**Lysophospholipids, neutral lipids and sphingolipids in human NCI-H460 lung cancer cells carrying a control shRNA (positive-ion lipidomics)**

NCI-H460 human lung cancer cells expressing a non-targeting control short hairpin RNA were extracted with methyl tert-butyl ether and methanol and analysed by targeted lipidomics in positive-ion mode. Multiple reaction monitoring on a triple-quadrupole instrument measured preset species, including lysophospholipids, ether phosphatidylcholines, triacylglycerols, ceramides, sphingomyelins and acylcarnitines. These cells are the control for work on TM9SF2, a regulator of PD-L1 recycling whose interaction with PGK1 is reported to be disrupted by the very-long-chain ceramide Cer(d18:1/26:0).

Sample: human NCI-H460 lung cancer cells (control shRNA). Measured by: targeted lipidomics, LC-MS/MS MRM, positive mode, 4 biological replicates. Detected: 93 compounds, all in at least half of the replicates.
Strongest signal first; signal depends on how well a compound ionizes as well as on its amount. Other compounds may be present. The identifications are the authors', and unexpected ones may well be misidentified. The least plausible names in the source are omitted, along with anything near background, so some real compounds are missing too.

LPE 18:1
LPE 22:6
PC O-18:1_16:0
LPC 14:0
LPC 16:1
LPC 22:6
LPE 20:4
TG 16:0_18:1_18:1
TG 18:1_18:1_18:1
PC O-18:0_18:2
TG 16:0_18:0_18:1
LPE 16:0
TG 16:0_16:0_18:1
LPE 16:1
LPC 18:1
LPC 20:3
PC O-16:0_16:0
Cer 18:1;O2/16:0
TG 18:0_18:1_18:1
LPE 18:2
PC O-16:0_16:1
TG 18:0_18:0_18:1
HexCer 18:1;O2/16:0
TG 16:0_16:0_18:0
LPC 16:0
PC O-16:0_14:0
TG 16:0_18:1_20:1
SPB 18:1;O2
TG 16:0_16:0_16:0
PC O-18:0_16:0
PC O-16:0_18:2
PC O-18:1_20:4
TG 18:1_18:1_20:1
TG 16:0_18:0_18:0
TG 18:0_18:1_20:1
TG 14:0_18:0_18:1
SM 18:1;O2/16:0
LPE P-16:0
Cer 18:2;O2/16:0
Cholesterol
PC O-16:0_20:4
PE P-16:0_22:5
PC O-18:1_22:6
TG 16:0_18:0_18:2
PC O-18:0_22:6
LPE 18:0
LPC O-16:0
CAR 18:1
LPC O-18:1
TG 18:0_18:0_18:0
PC O-18:0_20:4
LPE P-18:1
LPC 20:4
PE P-18:1_20:4
PE P-16:0_22:6
CAR 16:0
HexCer 18:1;O2/22:0
PE P-18:1_18:2
LPC 18:2
CAR 18:0
LPC O-16:1
HexCer 18:1;O2/18:0
LPE P-18:0
Cer 18:0;O2/24:0
SM 18:0;O2/16:0
Cer 18:1;O2/14:0
CAR 16:1
LPC 18:0
CAR 14:0
Cer 18:1;O2/23:0
CAR 4:0
PE P-16:0_20:5
LPC O-18:0
SM 18:1;O2/16:1
DG 18:0_18:0
HexCer 18:1;O2/20:0
CAR 2:0
SPB 18:0;O2
Hex2Cer 18:1;O2/16:0
SM 18:1;O2/18:0
MG 16:0
TG 14:0_16:0_18:0
CAR 3:0
MG 18:0
SM 18:1;O2/14:0
SM 18:1;O2/18:1
Cer 18:1;O2/26:0
CAR 6:0
CAR 18:2
CAR 8:0
Carnitine
CAR 12:0
CAR 10:0

Lysophosphatidylethanolamines and lysophosphatidylcholines lead, with LPE 18:1 and LPE 22:6 most intense, followed by ether-linked phosphatidylcholines and oleate-rich triacylglycerols. Within the ceramide, hexosylceramide and sphingomyelin classes, the species with a 16:0 acyl chain are the most intense. Cer 18:1;O2/26:0 is detected at low intensity. Because each lipid class ionizes differently, intensities are comparable within a class more reliably than across classes.